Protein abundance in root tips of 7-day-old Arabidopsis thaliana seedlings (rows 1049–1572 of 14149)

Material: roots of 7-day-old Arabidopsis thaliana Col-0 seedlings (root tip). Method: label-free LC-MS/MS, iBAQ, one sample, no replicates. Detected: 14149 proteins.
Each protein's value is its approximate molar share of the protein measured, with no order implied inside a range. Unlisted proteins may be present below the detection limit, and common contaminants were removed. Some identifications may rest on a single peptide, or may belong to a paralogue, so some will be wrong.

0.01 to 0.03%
Gene name	Name
4CL1	4-coumarate--CoA ligase 1
4CL2	4-coumarate--CoA ligase 2
4CLL7	4-coumarate--CoA ligase-like 7
AAPT2	Choline/ethanolaminephosphotransferase 2
AARE	Acylamino-acid-releasing enzyme
ABCB4	ABC transporter B family member 4
ABCF3	ABC transporter F family member 3
ABCG36	ABC transporter G family member 36
ACA8	Calcium-transporting ATPase 8, plasma membrane-type
ACBP4	Acyl-CoA-binding domain-containing protein 4
ACLA-1	ATP-citrate synthase alpha chain protein 1
ACLB-1	ATP-citrate synthase beta chain protein 1
ACS	Acetyl-coenzyme A synthetase, chloroplastic/glyoxysomal
ACT1	
AGAL3	Alpha-galactosidase 3
AGD5	ADP-ribosylation factor GTPase-activating protein AGD5
AHASS1	Acetolactate synthase small subunit 1, chloroplastic
AHL19	AT-hook motif nuclear-localized protein 19
AIG2B	Protein AIG2 B
AIG2C	Protein AIG2 C
AIM1	Peroxisomal fatty acid beta-oxidation multifunctional protein AIM1
AIR3	Subtilisin-like protease SBT5.3
AKHSDH1	Bifunctional aspartokinase/homoserine dehydrogenase 1, chloroplastic
AKR2A	Ankyrin repeat domain-containing protein 2A
ALDH5F1	Succinate-semialdehyde dehydrogenase, mitochondrial
ALPHAC-AD	AP-2 complex subunit alpha-2
ALY3	THO complex subunit 4C
AOC4	Allene oxide cyclase 4, chloroplastic
APF2	Aspartyl protease family protein 2
APS4	ATP sulfurylase 4, chloroplastic
APT1	Adenine phosphoribosyltransferase 1, chloroplastic
APX3	L-ascorbate peroxidase 3
APXS	L-ascorbate peroxidase S, chloroplastic/mitochondrial
ARAC5	Rac-like GTP-binding protein ARAC5
ARF3	ADP-ribosylation factor 3
ARL8A	ADP-ribosylation factor-like protein 8a
ASN2	Asparagine synthetase [glutamine-hydrolyzing] 2
At1g01730	T1N6.14 protein
At1g01800	NAD(P)-binding Rossmann-fold superfamily protein
At1g02360	Glycoside hydrolase family 19 catalytic domain-containing protein
At1g02816	Uncharacterized protein
At1g04430	Probable methyltransferase PMT8
At1g07750	AT1G07750 protein
At1g08110	Lactoylglutathione lyase
At1g12010	1-aminocyclopropane-1-carboxylate oxidase 3
At1g12230	transaldolase
At1g13930	Nodulin-related protein 2
At1g14010	Transmembrane emp24 domain-containing protein p24delta7
At1g16740	50S ribosomal protein L20
At1g18270	Ketose-bisphosphate aldolase class-II family protein
At1g18980	Germin-like protein subfamily T member 2
At1g19130	RmlC-like jelly roll fold protein
AT1G20220	
At1g21900	Transmembrane emp24 domain-containing protein p24delta5
At1g22440	Alcohol dehydrogenase-like 2
At1g26550	Peptidyl-prolyl cis-trans isomerase
At1g26850	Probable methyltransferase PMT2
At1g27090	(thale cress) hypothetical protein
At1g28350	Tyrosine--tRNA ligase 2, cytoplasmic
At1g29370	GBF-interacting protein 1 N-terminal domain-containing protein
At1g29470	Probable methyltransferase PMT24
At1g30630	Coatomer subunit epsilon-1
At1g33040	Nascent polypeptide-associated complex subunit alpha-like protein 5
At1g51060	Probable histone H2A.1
At1g51650	ATP synthase subunit epsilon, mitochondrial
At1g52670	(thale cress) hypothetical protein
At1g52730	Serine-threonine kinase receptor-associated protein
At1g60420	Probable nucleoredoxin 1
At1g62640	Beta-ketoacyl-[acyl-carrier-protein] synthase III, chloroplastic
At1g65820	Glutathione S-transferase 3, mitochondrial
At1g66680	AR401
At1g67680	Signal recognition particle subunit SRP72
At1g68300	(thale cress) hypothetical protein
At1g69460	Transmembrane emp24 domain-containing protein p24delta10
At1g69510	cAMP-regulated phosphoprotein 19-related protein
At1g71950	Inhibitor I9 domain-containing protein
At1g72550	Phenylalanine--tRNA ligase beta subunit, cytoplasmic
At1g74260	Probable phosphoribosylformylglycinamidine synthase, chloroplastic/mitochondrial
At1g75280	Isoflavone reductase homolog P3
At1g76160	Pectinesterase, putative
At1g76810	Translation initiation factor IF-2 like protein
At1g78150	(thale cress) hypothetical protein
At1g79010	NADH dehydrogenase [ubiquinone] iron-sulfur protein 8-A, mitochondrial
At1g79260	Peroxynitrite isomerase Rv2717c
At2g05830	Methylthioribose-1-phosphate isomerase
At2g16930	50S ribosomal protein L27
At2g18110	Elongation factor 1-delta 2
At2g19940	Probable N-acetyl-gamma-glutamyl-phosphate reductase, chloroplastic
At2g21390	Coatomer subunit alpha-2
At2g25280	Protein MEMO1
At2g25970	K Homology domain-containing protein
At2g30930	Expressed protein
At2g31490	At2g31490
At2g33220	NADH dehydrogenase [ubiquinone] 1 alpha subcomplex subunit 13-B
At2g33410	RRM domain-containing protein
At2g33845	Expressed protein
At2g34040	Apoptosis inhibitory protein 5 (API5)
At2g35010	Thioredoxin O1, mitochondrial
At2g35040	MGS-like domain-containing protein
At2g35810	Ureidoglycolate hydrolase
At2g36290	Alpha/beta-Hydrolases superfamily protein
At2g37690	phosphoribosylaminoimidazole carboxylase
At2g38710	Uncharacterized protein At2g38710
At2g42710	Uncharacterized protein At2g42710
At2g44050	6,7-dimethyl-8-ribityllumazine synthase, chloroplastic
At2g45640	Histone deacetylase complex subunit SAP18
At2g46540	At2g46540/F11C10.23
At2g47710	Adenine nucleotide alpha hydrolases-like superfamily protein
At3g02760	Histidine--tRNA ligase, cytoplasmic
At3g03270	(thale cress) hypothetical protein
At3g04600	Tryptophan--tRNA ligase, cytoplasmic
At3g04780	PITH domain-containing protein At3g04780
At3g07090	AT3G07090 protein
At3g08943	ARM repeat superfamily protein
At3g09925	Pollen Ole e 1 allergen and extensin family protein
At3g11400	Eukaryotic translation initiation factor 3 subunit like protein
At3g12050	Uncharacterized protein At3g12050
At3g12260	NADH dehydrogenase [ubiquinone] 1 alpha subcomplex subunit 6
At3g12800	Peroxisomal 2,4-dienoyl-CoA reductase [(3E)-enoyl-CoA-producing]
At3g15020	Malate dehydrogenase 2, mitochondrial
At3g15090	AT3g15090/K15M2_24
At3g18860	Transducin family protein / WD-40 repeat family protein
At3g20790	NAD(P)-binding Rossmann-fold superfamily protein
At3g20820	Leucine-rich repeat-containing N-terminal plant-type domain-containing protein
At3g23300	Probable methyltransferase PMT1
At3g23620	Ribosome production factor 2 homolog
At3g26460	Major latex protein-like
At3g27570	AT3g27570/MMJ24_12
AT3G52500	
At3g53180	Nodulin / glutamate-ammonia ligase-like protein
At3g53970	Probable proteasome inhibitor
At4g00585	Transmembrane protein
At4g01870	TolB protein-like protein
At4g08520	Coatomer subunit zeta-3
At4g12590	ER membrane protein complex subunit 3
At4g13360	3-hydroxyisobutyryl-CoA hydrolase-like protein 3, mitochondrial
At4g13860	RNA-binding (RRM/RBD/RNP motifs) family protein
At4g15610	CASP-like protein 1D1
At4g16260	Probable glucan endo-1,3-beta-glucosidase At4g16260
AT4G17100	
AT4G17720	
At4g17830	Acetylornithine deacetylase
At4g20830	Berberine bridge enzyme-like 19
At4g21105	Cytochrome-c oxidase/ electron carrier
At4g24330	At4g24330
At4g27585	Band 7 domain-containing protein
At4g29120	Probable 3-hydroxyisobutyrate dehydrogenase-like 1, mitochondrial
AT4G29520	
At4g29870	At4g29870
At4g31810	Small ribosomal subunit protein mS47
At4g32130	ER membrane protein complex subunit 7 homolog
At4g36750	Probable NAD(P)H dehydrogenase (quinone) FQR1-like 2
At4g39280	Phenylalanine--tRNA ligase alpha subunit, cytoplasmic
At5g02740	Uncharacterized protein At5g02740
At5g03345	Membrane magnesium transporter
At5g04600	(thale cress) hypothetical protein
At5g04830	(thale cress) hypothetical protein
AT5G05500	
At5g08160	non-specific serine/threonine protein kinase
At5g10780	ER membrane protein complex subunit 4
At5g10830	(thale cress) hypothetical protein
At5g10920	Argininosuccinate lyase, chloroplastic
At5g13980	Probable alpha-mannosidase At5g13980
At5g14590	Isocitrate dehydrogenase [NADP], chloroplastic/mitochondrial
At5g15910	NAD(P)-binding Rossmann-fold superfamily protein
At5g16450	Putative 4-hydroxy-4-methyl-2-oxoglutarate aldolase 2
At5g16590	Probable inactive receptor kinase At5g16590
At5g17530	phosphoglucomutase (alpha-D-glucose-1,6-bisphosphate-dependent)
At5g19230	Uncharacterized GPI-anchored protein At5g19230
At5g20060	Alpha/beta-Hydrolases superfamily protein
At5g20400	(thale cress) hypothetical protein
At5g22140	FAD/NAD(P)-binding oxidoreductase family protein
At5g28840	GDP-mannose 3,5-epimerase
At5g38830	Cysteine--tRNA ligase 2, cytoplasmic
At5g40450	Uncharacterized protein At5g40450
At5g42100	Glucan endo-1,3-beta-glucosidase 10
At5g43830	DUF3700 domain-containing protein
At5g44720	(thale cress) hypothetical protein
At5g53070	Large ribosomal subunit protein bL9c
At5g53850	Probable bifunctional methylthioribulose-1-phosphate dehydratase/enolase-phosphatase E1
At5g54750	Trafficking protein particle complex subunit
At5g57120	Srp40 C-terminal domain-containing protein
At5g57330	glucose-6-phosphate 1-epimerase
At5g58030	Trafficking protein particle complex subunit
At5g58110	AT5g58110/k21l19_90
At5g64250	Uncharacterized protein
At5g64400	(thale cress) hypothetical protein
AT5G64670	
At5g66420	AT5g66420/K1F13_7
ATARFC1	
AXR4	Protein AUXIN RESPONSE 4
BCA5	Beta carbonic anhydrase 5, chloroplastic
BCAT3	Branched-chain-amino-acid aminotransferase 3, chloroplastic
BCCP1	Biotin carboxyl carrier protein of acetyl-CoA carboxylase 1, chloroplastic
BCCP2	Biotin carboxyl carrier protein of acetyl-CoA carboxylase 2, chloroplastic
BDX	Protein BIIDXI
BETAB-AD	Beta-adaptin-like protein B
BFRUCT4	Acid beta-fructofuranosidase 4, vacuolar
BIO2	Biotin synthase, mitochondrial
BIP1	Heat shock 70 kDa protein BIP1
BOB1	Protein BOBBER 1
BOU	Mitochondrial carnitine/acylcarnitine carrier-like protein
BPA1	Binding partner of ACD11 1
BRR2A	DExH-box ATP-dependent RNA helicase DExH12
CAD1	Probable cinnamyl alcohol dehydrogenase 1
CASP2	Casparian strip membrane protein 2
CASP3	Casparian strip membrane protein 3
CATHB2	Cathepsin B-like protease 2
CB5-A	Cytochrome b5 isoform A
CCR1	Cinnamoyl-CoA reductase 1
CCT6A	T-complex protein 1 subunit zeta 1
CEP2	KDEL-tailed cysteine endopeptidase CEP2
CEQORH	Chloroplast envelope quinone oxidoreductase homolog
CKA4	Casein kinase II subunit alpha-4, chloroplastic
CLB	Calcium-dependent lipid-binding protein
CLO	110 kDa U5 small nuclear ribonucleoprotein component CLO
CLPP2	ATP-dependent Clp protease proteolytic subunit 2, mitochondrial
CPN60B2	Chaperonin 60 subunit beta 2, chloroplastic
CSN3	COP9 signalosome complex subunit 3
CSN5A	COP9 signalosome complex subunit 5a
CSY2	Citrate synthase 2, peroxisomal
CuAOzeta	Amine oxidase [copper-containing] zeta, peroxisomal
CXE5	Probable carboxylesterase 5
CYB	Transmembrane emp24 domain-containing protein p24delta4
CYCLASE1	Cyclase-like protein 1
CYP20-3	Peptidyl-prolyl cis-trans isomerase CYP20-3, chloroplastic
CYP51G1	Sterol 14-demethylase
CYP81F4	Cytochrome P450 81F4
CYP82C4	Xanthotoxin 5-hydroxylase CYP82C4
CYS6	Cysteine proteinase inhibitor 6
CYSTM9	Protein CYSTEINE-RICH TRANSMEMBRANE MODULE 9
DAPB1	4-hydroxy-tetrahydrodipicolinate reductase 1, chloroplastic
DCP5	Protein decapping 5
DDI1	Protein DNA-DAMAGE INDUCIBLE 1
DHQS	3-dehydroquinate synthase, chloroplastic
DIR10	Dirigent protein 10
DIR20	Dirigent protein 20
DJ1B	Protein DJ-1 homolog B
DJ1D	Protein DJ-1 homolog D
DPE2	4-alpha-glucanotransferase DPE2
DRG1	Developmentally-regulated G-protein 1
DRG3	Developmentally-regulated G-protein 3
ECR	Very-long-chain enoyl-CoA reductase
ECR1	NEDD8-activating enzyme E1 catalytic subunit
ECT2	YTH domain-containing protein ECT2
EFTS	Elongation factor Ts, mitochondrial
EIF(ISO)4E	Eukaryotic translation initiation factor isoform 4E
EIF2B	Eukaryotic translation initiation factor 2 subunit beta
EMB2360	Glutathione reductase, chloroplastic
EMB2731	ER membrane protein complex subunit 8/9 homolog
EMB3004	Bifunctional 3-dehydroquinate dehydratase/shikimate dehydrogenase, chloroplastic
ENO3	Cytosolic enolase 3
ERD7	Protein EARLY-RESPONSIVE TO DEHYDRATION 7, chloroplastic
ERDJ2A	DnaJ protein ERDJ2A
EXL2	Protein EXORDIUM-like 2
EXPA1	Expansin-A1
EXPA9	Expansin-A9
F6'H1	Feruloyl CoA ortho-hydroxylase 1
FAD-OXR	Berberine bridge enzyme-like 22
FAX1	Protein FATTY ACID EXPORT 1, chloroplastic
FER1	Ferritin-1, chloroplastic
FLA1	Fasciclin-like arabinogalactan protein 1
FLA13	Fasciclin-like arabinogalactan protein 13
FLK	Flowering locus K homology domain
FLS5	Probable flavonol synthase 5
FOLD4	Bifunctional protein FolD 4, chloroplastic
FPS1	Farnesyl pyrophosphate synthase 1, mitochondrial
FTSH4	ATP-dependent zinc metalloprotease FTSH 4, mitochondrial
FYPP3	Phytochrome-associated serine/threonine-protein phosphatase 3
G6PD6	Glucose-6-phosphate 1-dehydrogenase 6, cytoplasmic
GASA1	Gibberellin-regulated protein 1
GCD1	Small ribosomal subunit protein mS75
GDPDL4	Glycerophosphodiester phosphodiesterase GDPDL4
GEP	Probable glutamyl endopeptidase, chloroplastic
GER1	GDP-L-fucose synthase 1
GER2	Putative GDP-L-fucose synthase 2
GET3A	ATPase GET3A
GGAT1	Glutamate--glyoxylate aminotransferase 1
GLDH	L-galactono-1,4-lactone dehydrogenase, mitochondrial
GLU2	Ferredoxin-dependent glutamate synthase 2, chloroplastic
GLX2-2	Hydroxyacylglutathione hydrolase cytoplasmic
GMD1	GDP-mannose 4,6 dehydratase 1
GPT1	Glucose-6-phosphate/phosphate translocator 1, chloroplastic
GRF1	14-3-3-like protein GF14 chi
GRF6	14-3-3-like protein G-BOX factor 14 lambda
GRH1	GRR1-like protein 1
GSH2	Glutathione synthetase, chloroplastic
GSL-OH	Probable 2-oxoacid dependent dioxygenase
GSTU14	Glutathione S-transferase U14
GSTU26	Glutathione S-transferase U26
GXM3	Glucuronoxylan 4-O-methyltransferase 3
HDT2	Histone deacetylase HDT2
HHT1	Omega-hydroxypalmitate O-feruloyl transferase
HIPP25	Heavy metal-associated isoprenylated plant protein 25
HIR4	Hypersensitive-induced response protein 4
HISN1A	ATP phosphoribosyltransferase 1, chloroplastic
HISN4	Imidazole glycerol phosphate synthase hisHF, chloroplastic
HP30-2	Chloroplastic import inner membrane translocase subunit HP30-2
HPR2	Glyoxylate/hydroxypyruvate reductase A HPR2
HSK	Homoserine kinase
HST	Shikimate O-hydroxycinnamoyltransferase
IDH2	Isocitrate dehydrogenase [NAD] regulatory subunit 2, mitochondrial
IDH6	Isocitrate dehydrogenase [NAD] catalytic subunit 6, mitochondrial
IMDH2	3-isopropylmalate dehydrogenase 2, chloroplastic
IMPA6	Importin subunit alpha-6
IPP1	Isopentenyl-diphosphate Delta-isomerase I, chloroplastic
IRT1	Fe(2+) transport protein 1
ISS1	Aromatic aminotransferase ISS1
ITPK1	Inositol-tetrakisphosphate 1-kinase 1
JAL35	Jacalin-related lectin 35
JAL8	Jacalin-related lectin 8
KAS2	3-oxoacyl-[acyl-carrier-protein] synthase II, chloroplastic
KDSA1	2-dehydro-3-deoxyphosphooctonate aldolase 1
KDSB	3-deoxy-manno-octulosonate cytidylyltransferase, mitochondrial
KOR	Endoglucanase 25
KPNB1	Importin subunit beta-1
LAC7	Laccase-7
LACS6	Long chain acyl-CoA synthetase 6, peroxisomal
LIGB	Extradiol ring-cleavage dioxygenase
LKHA4	Leucine aminopeptidase
LRX1	Leucine-rich repeat extensin-like protein 1
LSM3B	Sm-like protein LSM3B
LSM6A	Sm-like protein LSM6A
MAGO	Protein mago nashi homolog
MAM3	Methylthioalkylmalate synthase 3, chloroplastic
MAP1A	Methionine aminopeptidase 1A
MAP2B	Methionine aminopeptidase 2B
MEFG2	Elongation factor G-2, mitochondrial
MIC10	MICOS complex subunit MIC10
MIC60	MICOS complex subunit MIC60, mitochondrial
MIRO1	Mitochondrial Rho GTPase 1
MMT1	Methionine S-methyltransferase
MORF8	Multiple organellar RNA editing factor 8, chloroplastic/mitochondrial
MPPalpha2	Probable mitochondrial-processing peptidase subunit alpha-2, chloroplastic/mitochondrial
MRF3	MA3 DOMAIN-CONTAINING TRANSLATION REGULATORY FACTOR 3
MSI4	WD-40 repeat-containing protein MSI4
MSRB5	Peptide methionine sulfoxide reductase B5
MTACP2	Acyl carrier protein 2, mitochondrial
MTN1	5'-methylthioadenosine nucleosidase
NAD-ME1	NAD-dependent malic enzyme 1, mitochondrial
NADP-ME4	NADP-dependent malic enzyme 4, chloroplastic
NAP1;3	Nucleosome assembly protein 1;3
NAS1	Nicotianamine synthase 1
NFD3	Small ribosomal subunit protein uS11m
NIT2	Nitrilase 2
NMT2	Phosphoethanolamine N-methyltransferase 2
NQR	NADPH:quinone oxidoreductase
NRPB3	DNA-directed RNA polymerases II, IV and V subunit 3
NRPB5A	DNA-directed RNA polymerases II and IV subunit 5A
NRT3.1	High-affinity nitrate transporter 3.1
NSN1	Guanine nucleotide-binding protein-like NSN1
NSP1	Thiohydroximate-O-sulfate sulfur/sulfate-lyase (nitrile-forming) NSP1
NSP5	Thiohydroximate-O-sulfate sulfur/sulfate-lyase (nitrile-forming) NSP5
NTF2	Nuclear transport factor 2
OEP24B	Outer envelope pore protein 24B, chloroplastic
OPR2	12-oxophytodienoate reductase 2
ORP3B	Oxysterol-binding protein-related protein 3B
ORP3C	Oxysterol-binding protein-related protein 3C
OSCA3.1	Hyperosmolality-gated Ca2+ permeable channel 3.1
OTU2	OVARIAN TUMOR DOMAIN-containing deubiquitinating enzyme 2
OVA9	Glutamine--tRNA ligase, cytoplasmic
OXP1	5-oxoprolinase 1
P5CSB	Delta-1-pyrroline-5-carboxylate synthase B
PAE11	Pectin acetylesterase 11
PAT	Bifunctional aspartate aminotransferase and glutamate/aspartate-prephenate aminotransferase
PBD1	Proteasome subunit beta type-2-A
PCAP2	Plasma membrane-associated cation-binding protein 2
PCK1	Phosphoenolpyruvate carboxykinase (ATP) 1
PDCB1	PLASMODESMATA CALLOSE-BINDING PROTEIN 1
PDIL1-6	Protein disulfide isomerase-like 1-6
PDIL5-2	Protein disulfide-isomerase 5-2
PDIL5-4	Protein disulfide-isomerase 5-4
PER31	Peroxidase 31
PER35	Peroxidase 35
PER56	Peroxidase 56
PER7	Peroxidase 7
PER73	Peroxidase 73
PEX11E	Peroxisomal membrane protein 11E
PFD2	Prefoldin subunit 2
PFK3	ATP-dependent 6-phosphofructokinase 3
PFK5	ATP-dependent 6-phosphofructokinase 5, chloroplastic
PGDH2	D-3-phosphoglycerate dehydrogenase 2, chloroplastic
PGIC	Glucose-6-phosphate isomerase, cytosolic
PGL3	6-phosphogluconolactonase 3, chloroplastic
PHB2	Prohibitin-2, mitochondrial
PHOS34	Universal stress protein PHOS34
PHT1-1	Inorganic phosphate transporter 1-1
PIP2-3	Aquaporin PIP2-3
PLDDELTA	Phospholipase D delta
PMD2	Peroxisomal and mitochondrial division factor 2
PME17	Probable pectinesterase/pectinesterase inhibitor 17
PMRT15	Protein arginine N-methyltransferase 1.5
PP16-2	16 kDa phloem protein 2
PP2AA1	Serine/threonine-protein phosphatase 2A 65 kDa regulatory subunit A alpha isoform
PP2AA2	Serine/threonine-protein phosphatase 2A 65 kDa regulatory subunit A beta isoform
PPA5	Soluble inorganic pyrophosphatase 5
PPT1	Phosphoenolpyruvate/phosphate translocator 1, chloroplastic
PRA1B1	PRA1 family protein B1
PRA1B4	PRA1 family protein B4
PRMT11	Protein arginine N-methyltransferase 1.1
PROC1	Pyrroline-5-carboxylate reductase
PRP19A	Pre-mRNA-processing factor 19 homolog 1
PRR2	Pinoresinol reductase 2
PSAT2	Phosphoserine aminotransferase 2, chloroplastic
PSL4	Glucosidase 2 subunit beta
PTP1	Protein-tyrosine-phosphatase PTP1
PUR5	Phosphoribosylformylglycinamidine cyclo-ligase, chloroplastic
PVA11	Vesicle-associated protein 1-1
PYRD	Dihydroorotate dehydrogenase (quinone), mitochondrial
QCR6-1	Cytochrome b-c1 complex subunit 6-1, mitochondrial
RABA1E	Ras-related protein RABA1e
RABA2C	Ras-related protein RABA2c
RABF1	Ras-related protein RABF1
RAD23A	Probable ubiquitin receptor RAD23a
RAD23C	Ubiquitin receptor RAD23c
RANBP1B	Ran-binding protein 1 homolog b
RBG5	Glycine-rich RNA-binding protein 5, mitochondrial
RBG6	Small ribosomal subunit protein mS86
RBP47A	Polyadenylate-binding protein RBP47A
RBP47B	Polyadenylate-binding protein RBP47B
RBP47C	Polyadenylate-binding protein RBP47C
RCE1	NEDD8-conjugating enzyme Ubc12
RD21C	Probable cysteine protease RD21C
RER2	Protein RETICULATA-RELATED 2, chloroplastic
RER4	Protein RETICULATA-RELATED 4, chloroplastic
RGGC	RGG repeats nuclear RNA binding protein C
RH7	DEAD-box ATP-dependent RNA helicase 7
RH8	DEAD-box ATP-dependent RNA helicase 8
RH9	DEAD-box ATP-dependent RNA helicase 9, mitochondrial
ROSY1	MD-2-related lipid-recognition protein ROSY1
RPI3	Probable ribose-5-phosphate isomerase 3, chloroplastic
RPL17A	Large ribosomal subunit protein uL22z
RPL18AD	Large ribosomal subunit protein eL20w
RPL2-N	Large ribosomal subunit protein uL2mz, N-terminal part
RPL24C	Probable ribosome biogenesis protein RLP24
RPL36AA	Large ribosomal subunit protein eL42z/eL42y
RPL7A	Large ribosomal subunit protein uL30z
RPL7AA	Large ribosomal subunit protein eL8z
RPP1C	Large ribosomal subunit protein P1y
RPP2D	Large ribosomal subunit protein P2w
RPS12A	Small ribosomal subunit protein eS12z
RPS21B	Small ribosomal subunit protein eS21z
RPS3C	Small ribosomal subunit protein uS3x
RPS6A	Small ribosomal subunit protein eS6z
RPS9M	Small ribosomal subunit protein uS9m
RRA3	Arabinosyltransferase RRA3
RSZ21	Serine/arginine-rich splicing factor RSZ21
RTNLB4	Reticulon-like protein B4
SAP130A	
SBT1.7	Subtilisin-like protease SBT1.7
SCI1	Style cell-cycle inhibitor 1
SCPL49	Serine carboxypeptidase-like 49
SDC	Serine decarboxylase
SDH	Sorbitol dehydrogenase
SEC23F	Protein transport protein SEC23 F
SEC24A	Protein transport protein SEC24 A
SEC31B	Protein transport protein SEC31 homolog B
SKD1	Protein SUPPRESSOR OF K(+) TRANSPORT GROWTH DEFECT 1
sks16	
sks17	
SKU5	Monocopper oxidase-like protein SKU5
SLY1	SEC1 family transport protein SLY1
SMD1A	Small nuclear ribonucleoprotein SmD1a
SOT18	Cytosolic sulfotransferase 18
SOX	Sulfite oxidase
SRP-54C	Signal recognition particle subunit SRP54 3
SRP19	Signal recognition particle 19 kDa protein
SSU2	3-isopropylmalate dehydratase small subunit 2
STT3A	Dolichyl-diphosphooligosaccharide--protein glycosyltransferase subunit STT3A
SUR1	S-alkyl-thiohydroximate lyase SUR1
TGG5	Myrosinase 5
TIC110	Protein TIC110, chloroplastic
TIC32	Short-chain dehydrogenase TIC 32, chloroplastic
TIF4A-2	Eukaryotic initiation factor 4A-2
TIM13	Mitochondrial import inner membrane translocase subunit TIM13
TIM17-2	Mitochondrial import inner membrane translocase subunit TIM17-2
TIM23-2	Mitochondrial import inner membrane translocase subunit TIM23-2
TIM44-2	Mitochondrial import inner membrane translocase subunit TIM44-2
TIP4-1	Aquaporin TIP4-1
TKL-2	Transketolase-2, chloroplastic
TMN11	Transmembrane 9 superfamily member 11
TMN7	Transmembrane 9 superfamily member 7
TOC34	Translocase of chloroplast 34, chloroplastic
TOC75-3	Protein TOC75-3, chloroplastic
TOM5	Mitochondrial import receptor subunit TOM5 homolog
TOM6	Mitochondrial import receptor subunit TOM6 homolog
TRXM2	Thioredoxin M2, chloroplastic
TSB2	Tryptophan synthase beta chain 2, chloroplastic
TSBtype2	
TUBB7	Tubulin beta-7 chain
TUBB9	Tubulin beta-9 chain
U2A'	U2 small nuclear ribonucleoprotein A'
U2AF65A	Splicing factor U2af large subunit A
UAH	Ureidoglycolate hydrolase
UBC13	Ubiquitin-conjugating enzyme E2 13
UBC14	Ubiquitin-conjugating enzyme E2 14
UBP13	Ubiquitin C-terminal hydrolase 13
UBP14	Ubiquitin carboxyl-terminal hydrolase 14
UEV1D	Ubiquitin-conjugating enzyme E2 variant 1D
UGT72B1	UDP-glycosyltransferase 72B1
UGT74B1	UDP-glycosyltransferase 74B1
UGT74D1	UDP-glycosyltransferase 74D1
UGT75D1	UDP-glycosyltransferase 75D1
UGT76B1	UDP-glycosyltransferase 76B1
UGT78D2	Flavonol 3-O-glucosyltransferase
UGT89C1	Flavonol 7-O-rhamnosyltransferase
UKL2	Uridine/cytidine kinase UKL1, chloroplastic
UP3	Stress-response A/B barrel domain-containing protein UP3
UREG	Urease accessory protein G
URH2	Probable uridine nucleosidase 2
VAMP711	Vesicle-associated membrane protein 711
VAMP721	Vesicle-associated membrane protein 721
VHA-c''1	V-type proton ATPase subunit c''1
VHA-G2	V-type proton ATPase subunit G2
VIP3	WD repeat-containing protein VIP3
VLN2	Villin-2
VLN4	Villin-4
VPS29	Vacuolar protein sorting-associated protein 29
VSR4	Vacuolar-sorting receptor 4
WIN1	Acetylornithine aminotransferase, chloroplastic/mitochondrial
WPP2	WPP domain-containing protein 2
XTH24	Xyloglucan endotransglucosylase/hydrolase protein 24
XTH31	Xyloglucan endotransglucosylase/hydrolase protein 31
YKT61	VAMP-like protein YKT61